**CAR 22:0**

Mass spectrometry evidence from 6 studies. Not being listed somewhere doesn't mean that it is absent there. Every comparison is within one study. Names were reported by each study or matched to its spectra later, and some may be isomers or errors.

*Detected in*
• blood plasma (Homo sapiens) — 3 studies
• feces (Homo sapiens) — 1 study
• liver (Mus musculus) — 1 study
• skeletal muscle (Mus musculus) — 1 study
• blood serum (Mus musculus) — 1 study
• visceral white adipose tissue (Mus musculus) — 1 study
• heart (Sus scrofa) — 1 study